Threonic acid 1,4-lactone

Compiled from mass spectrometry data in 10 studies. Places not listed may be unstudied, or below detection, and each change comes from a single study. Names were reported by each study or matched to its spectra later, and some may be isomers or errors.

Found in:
• leaf (Agave americana) | 1 study
• leaf (Arabidopsis thaliana) | 1 study
• shoot (Arabidopsis thaliana) | 1 study
• root (Arabidopsis thaliana) | 1 study
• urine (Homo sapiens) | 1 study
• leaf (Hordeum vulgare) | 1 study
• whole plant (Lemna aequinoctialis) | 1 study
• shoot (Lotus burttii) | 1 study
• shoot (Lotus corniculatus) | 1 study
• shoot (Lotus creticus) | 1 study
• shoot (Lotus filicaulis) | 1 study
• shoot (Lotus japonicus) | 1 study
• shoot (Lotus tenuis) | 1 study
• shoot (Lotus uliginosus) | 1 study
• leaf (Pisum sativum) | 1 study
• periphyton (microbial community) | 1 study

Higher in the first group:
• 1 µM coronatine from day 0 vs untreated, harvested on day 27 — whole plants of Lemna paucicostata (Lemna aequinoctialis) grown in liquid half-strength MS medium — 2.1-fold (n=4)
• 1 µM coronatine from day 23 vs untreated, harvested on day 27 — whole plants of Lemna paucicostata (Lemna aequinoctialis) grown in liquid half-strength MS medium — 1.7-fold (n=4)
• 1 µM coronatine from day 0 vs untreated, harvested on day 32 — whole plants of Lemna paucicostata (Lemna aequinoctialis) grown in liquid half-strength MS medium — 2.7-fold (n=4)

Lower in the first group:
• salinity 60 PSU vs 35 PSU (27 h osmotic stress vs control) — cells of the diatom Skeletonema costatum RCC75 from batch cultures — 2.1-fold (n=4)
• night (3 am) vs day (3 pm) harvest — fully expanded leaves of 2-year-old Agave americana var. marginata plants — 2.5-fold (n=3)
• gradual NaCl stress up to 150 mM vs control — shoots of Lotus corniculatus var. San Gabriel plants — 1.6-fold (n=6)